**Polar metabolites detected in shoots of unstressed Lotus burttii**

Lotus burttii is a wild diploid relative of the model legume Lotus japonicus. Here, whole shoots (leaves, petioles and stems) were taken from control plants grown in soil for about a month without added salt. The polar fraction of a methanol/chloroform extract was derivatized and profiled by gas chromatography–time-of-flight mass spectrometry. These plants served as the unstressed reference in a comparison of salt acclimation across Lotus species.

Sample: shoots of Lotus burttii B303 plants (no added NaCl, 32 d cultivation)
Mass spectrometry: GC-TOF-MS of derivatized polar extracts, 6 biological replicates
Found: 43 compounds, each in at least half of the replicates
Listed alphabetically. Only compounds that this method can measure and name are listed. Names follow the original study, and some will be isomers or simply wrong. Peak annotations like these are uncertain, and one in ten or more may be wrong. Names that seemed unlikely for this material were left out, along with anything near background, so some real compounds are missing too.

2-Isopropylmalic acid
3-Cyanoalanine
3-Hydroxy-3-methylglutaric acid
4-Hydroxybenzoic acid
4-Hydroxycinnamic acid
4-O-Methyl-myo-inositol
Alanine
Asparagine
Azelaic acid
beta-Alanine
Caffeic acid
Citramalic acid
Dehydroascorbic acid
Erythronic acid
Erythronolactone
Ferulic acid
Fructose
Fumaric acid
Galactaric acid
Galactinol
Galactonic acid
Glucaric acid
Gluconolactone
Glucose
Glutamic acid
Glyceric acid
Glycerophosphoglycerol
Gulonic acid
Inositol 1-phosphate
Malonic acid
Methyl glucoside
myo-Inositol
Oxalic acid
Palmitic acid
Pinitol
Putrescine
Raffinose
Serine
Spermidine
Threonic acid
Threonine
Trehalose
Uric acid

The list includes the methylated cyclitols pinitol and 4-O-methyl-myo-inositol (ononitol), which are characteristic of legumes, together with galactinol and raffinose from the raffinose-family oligosaccharide pathway. Uric acid and 3-cyanoalanine also appear; the latter is formed when plants detoxify cyanide.